**Ovary versus testis lipids in blue mussels (Mytilus edulis complex), negative-ion LC-MS**

Gonads of female and male adult blue mussels from a Scottish farmed population were compared. Sex was assigned by histology. Animals came from the wild or from indoor conditioning at 8 °C or on a ramp to 16 °C, and were sampled over 80 days at several stages of maturation. Both sexes are pooled across all these conditions. Total lipid extracts were analysed by reversed-phase LC-MS in negative-ion mode.

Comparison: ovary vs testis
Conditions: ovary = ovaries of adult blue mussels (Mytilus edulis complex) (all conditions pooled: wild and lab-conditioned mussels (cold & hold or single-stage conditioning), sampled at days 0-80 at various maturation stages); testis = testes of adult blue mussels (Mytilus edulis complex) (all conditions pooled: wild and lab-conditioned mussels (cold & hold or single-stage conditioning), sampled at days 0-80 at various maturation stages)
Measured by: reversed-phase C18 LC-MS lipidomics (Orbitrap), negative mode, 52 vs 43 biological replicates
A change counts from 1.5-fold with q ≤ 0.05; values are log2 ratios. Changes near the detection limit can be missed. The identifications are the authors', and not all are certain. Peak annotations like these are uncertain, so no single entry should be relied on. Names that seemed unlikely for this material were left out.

Of 306 compounds compared, 98 were higher and 86 lower in “ovary” than in “testis”.

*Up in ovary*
Name,Log2 fold change,Replicates agreeing,q
Cer 38:2,+6.2,50/52,9e-19
PC O-38:1 or PC P-38:0,+6.1,52/52,2e-23
PC O-42:3 or PC P-42:2,+5.2,51/51,5e-23
PI 42:9,+5.0,50/50,1e-12
PC O-40:2 or PC P-40:1,+5.0,52/52,1e-28
PC O-39:2 or PC P-39:1,+4.8,51/52,1e-30
PC O-40:3 or PC P-40:2,+4.7,50/52,1e-29
PI 42:10,+4.6,51/51,1e-26
PS O-42:2 or PS P-42:1,+4.5,51/52,6e-29
PI 40:9,+4.4,51/51,1e-28
Cer 34:3;O3,+4.4,51/52,1e-19
Cer 38:3;O3,+4.3,51/52,3e-20
PI 42:11,+4.2,51/51,3e-25
PI 36:6,+4.0,50/50,3e-14
PI 40:8,+3.8,51/52,6e-25
PC O-40:4 or PC P-40:3,+3.6,50/52,5e-18
PC O-38:2 or PC P-38:1,+3.6,51/52,1e-30
PI 38:7,+3.5,50/52,7e-18
PC O-42:4 or PC P-42:3,+3.4,50/51,4e-09
PI 36:3,+3.4,50/51,3e-15
PC O-31:0,+3.4,45/50,1e-05
PI O-36:5 or PI P-36:4,+3.3,52/52,2e-22
PC O-36:1 or PC P-36:0,+3.2,51/52,2e-24
PE 36:1,+3.1,49/51,3e-18
PI 40:10,+3.1,51/51,8e-21
CerPE 36:3;O3,+3.0,51/52,3e-18
PC O-32:3 or PC P-32:2,+2.9,50/50,8e-20
PI O-40:6 or PI P-40:5,+2.8,52/52,2e-19
Cer 37:2,+2.6,49/52,5e-12
Cer 36:3;O3,+2.5,51/52,9e-26
PI 42:4,+2.4,50/52,1e-10
PC O-36:3 or PC P-36:2,+2.4,51/52,6e-23
PE O-34:1 or PE P-34:0,+2.3,51/52,1e-11
Cer 35:2;O3,+2.3,52/52,3e-21
LPC O-18:0,+2.3,48/52,7e-09
PC 31:0,+2.2,52/52,4e-14
PE O-42:3 or PE P-42:2,+2.2,50/52,8e-16
PS O-42:3 or PS P-42:2,+2.2,50/52,6e-17
PC 44:12,+2.2,51/51,3e-10
PI 42:8,+2.1,49/52,2e-14
PC 38:9,+2.1,50/52,1e-11
PC 32:2,+2.0,52/52,6e-23
PC 28:0,+2.0,47/52,4e-08
LPC O-20:1 or LPC P-20:0,+1.9,43/51,8e-06
PI 42:3,+1.9,49/52,4e-09
Cer 40:2,+1.9,50/52,3e-08
PC 32:4,+1.9,51/52,7e-11
PC O-32:2 or PC P-32:1,+1.8,51/52,2e-15
Cer 34:2,+1.8,52/52,2e-21
PC O-34:1 or PC P-34:0,+1.7,51/52,2e-19
PC 32:3,+1.7,52/52,6e-20
LPC 22:2,+1.7,38/51,0.0002
PC O-40:5 or PC P-40:4,+1.7,51/52,4e-16
LPE O-18:0,+1.7,45/52,3e-07
PC O-34:3 or PC P-34:2,+1.6,52/52,2e-18
LPC O-17:0,+1.6,45/52,4e-05
PC O-40:8 or PC P-40:7,+1.6,51/52,8e-05
PC O-36:2 or PC P-36:1,+1.6,51/52,5e-20
PC O-30:1 or PC P-30:0,+1.5,50/52,2e-11
LPC O-18:1 or LPC P-18:0,+1.5,42/52,0.0001
PC 30:0,+1.4,45/52,3e-07
CerPE 36:3,+1.4,51/52,4e-22
PI 40:7,+1.4,51/52,6e-23
PC 42:10,+1.4,48/52,9e-08
PC O-40:6 or PC P-40:5,+1.4,52/52,7e-18
PC O-32:1 or PC P-32:0,+1.3,51/52,1e-14
PE O-39:2 or PE P-39:1,+1.3,51/52,4e-13
PC O-42:7 or PC P-42:6,+1.3,51/52,1e-15
PI O-38:5 or PI P-38:4,+1.3,51/52,2e-13
PE O-34:2 or PE P-34:1,+1.3,51/52,3e-14
PE O-34:3 or PE P-34:2,+1.3,48/52,7e-09
PC O-34:4 or PC P-34:3,+1.3,52/52,1e-17
PS O-42:4 or PS P-42:3,+1.3,51/52,1e-12
PI 41:6,+1.2,49/52,2e-09
PC O-38:3 or PC P-38:2,+1.2,52/52,2e-19
PC O-30:0,+1.2,40/52,0.0009
PC O-36:4 or PC P-36:3,+1.2,51/52,2e-16
PC O-34:2 or PC P-34:1,+1.2,52/52,2e-15
PE O-38:2 or PE P-38:1,+1.1,51/52,4e-10
PC 34:5,+1.1,51/52,8e-09
PC 42:11,+1.1,47/52,1e-08
PC 40:10,+1.0,47/52,2e-07
PC 42:4,+1.0,48/52,6e-08
CerPE 34:3,+1.0,51/52,7e-13
PE O-34:5 or PE P-34:4,+1.0,44/51,4e-05
PI 40:2,+1.0,38/51,0.003
PC O-32:0,+0.9,37/52,0.007
PE O-36:1 or PE P-36:0,+0.9,47/52,2e-06
PI 38:6,+0.8,49/52,2e-10
PE O-40:3 or PE P-40:2,+0.8,52/52,7e-17
PE O-38:3 or PE P-38:2,+0.8,51/52,2e-17
PE O-41:4 or PE P-41:3,+0.8,50/52,5e-11
PC 44:8,+0.7,45/52,5e-07
PE O-36:2 or PE P-36:1,+0.7,45/52,1e-05
PI 40:4,+0.7,44/52,2e-07
PC O-38:6 or PC P-38:5,+0.7,50/52,2e-13
PC O-38:7 or PC P-38:6,+0.6,51/52,1e-08
PS O-40:3 or PS P-40:2,+0.6,51/52,3e-10

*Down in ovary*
Name,Log2 fold change,Replicates agreeing,q
PC 33:2,-7.1,25/25,2e-17
PS 40:5,-5.3,51/52,1e-30
PS 38:4,-5.3,51/51,3e-26
PS 36:2,-4.7,24/25,2e-12
PE 37:4,-4.5,52/52,5e-23
CL 84:16,-4.3,44/44,2e-26
CL 84:18,-4.2,52/52,1e-27
PE 38:8,-3.9,49/49,2e-21
CL 82:16,-3.8,48/48,1e-19
PS 39:6,-3.8,52/52,3e-29
CL 88:21,-3.7,52/52,1e-25
PG 34:1,-3.6,51/51,4e-21
CL 86:20,-3.6,50/51,7e-26
CL 86:19,-3.6,52/52,6e-21
PE 37:5,-3.5,51/52,1e-30
PE 35:2,-3.4,29/29,2e-14
CL 80:15,-3.3,33/34,2e-12
PS 34:1,-3.3,24/25,1e-09
PE 36:4,-3.3,52/52,1e-30
PE 42:7,-3.2,52/52,1e-30
PE 38:4,-3.2,52/52,1e-30
PA O-38:5,-3.2,20/20,1e-11
PS 40:6,-3.1,52/52,1e-30
PE 37:6,-3.1,49/49,2e-08
PE 38:5,-2.9,51/52,6e-30
CL 84:19,-2.9,51/52,6e-21
PE 36:5,-2.9,51/52,1e-28
LPE 17:0,-2.8,48/50,5e-10
PS 38:5,-2.8,51/52,7e-23
PS 38:6,-2.8,52/52,2e-24
PE 39:5,-2.8,50/52,3e-25
PE 36:3,-2.7,51/52,5e-26
CL 88:20,-2.7,51/52,6e-19
CL 86:21,-2.6,51/52,6e-19
CL 80:16,-2.6,49/51,9e-15
PS 36:3,-2.5,15/16,3e-09
PE 38:6,-2.5,51/52,1e-25
PE 40:5,-2.4,52/52,1e-30
PS O-38:6 or PS P-38:5,-2.4,51/52,1e-23
PS 40:7,-2.4,51/52,3e-19
LPS 22:6,-2.3,50/52,8e-14
PS 38:2,-2.3,51/52,2e-14
PE 40:6,-2.2,51/52,6e-23
PE 42:6,-2.2,52/52,8e-15
PS O-38:5 or PS P-38:4,-2.2,52/52,7e-25
LPE 18:1,-2.1,45/52,8e-07
PE 40:7,-1.9,52/52,4e-26
CL 84:20,-1.8,51/52,3e-25
PS 36:5,-1.8,41/51,9e-08
LPE 20:1,-1.8,47/52,3e-06
PE 38:1,-1.7,46/49,2e-09
LPE 18:0,-1.7,45/52,2e-06
PC 40:5,-1.7,52/52,3e-22
PE 35:5,-1.6,52/52,4e-18
PE 41:7,-1.6,52/52,2e-19
PS 42:5,-1.5,51/52,1e-26
PC 40:6,-1.5,50/52,2e-25
PE 36:2,-1.4,51/52,3e-25
CL 80:17,-1.4,49/52,6e-11
PC 42:7,-1.4,51/52,1e-20
CL 88:24,-1.3,51/52,7e-18
LPE 22:6,-1.3,46/52,1e-05
PE O-40:8 or PE P-40:7,-1.3,51/52,2e-22
PC 38:5,-1.3,51/52,8e-21
PC 42:6,-1.2,52/52,1e-19
PS 40:4,-1.2,51/52,1e-21
PE 39:6,-1.2,51/52,2e-17
PC 36:5,-1.2,51/52,4e-17
PS O-38:4 or PS P-38:3,-1.2,49/49,3e-13
PE O-42:7 or PE P-42:6,-1.2,50/52,2e-16
PE 40:4,-1.2,52/52,1e-17
PE O-38:7 or PE P-38:6,-1.1,51/52,6e-21
PS O-42:7 or PS P-42:6,-1.1,52/52,9e-22
PS O-40:6 or PS P-40:5,-1.1,51/52,4e-24
PC 40:7,-1.1,50/52,1e-17
PS 42:6,-1.1,49/52,1e-13
PC 38:6,-1.1,52/52,5e-23
PA O-38:2 or PA P-38:1,-1.0,39/52,7e-07
PE O-37:5 or PE P-37:4,-1.0,52/52,3e-17
PC 38:4,-0.9,52/52,3e-21
PS O-38:2 or PS P-38:1,-0.7,48/52,5e-12
PE O-40:7 or PE P-40:6,-0.7,51/52,4e-18
PC 37:6,-0.7,48/52,1e-12
PE O-41:7 or PE P-41:6,-0.6,48/52,1e-11
PE O-38:6 or PE P-38:5,-0.6,50/52,2e-11
PE 38:3,-0.6,46/52,6e-09

Ovaries are richer in ether-linked PC, ceramides and PI species with very long polyunsaturated chains. Testes carry more of most diacyl PE and diacyl PS species and many cardiolipins, which fits membrane-rich, mitochondria-rich sperm. The gonad sits within mantle tissue, and both sexes span different maturation stages and conditioning regimes.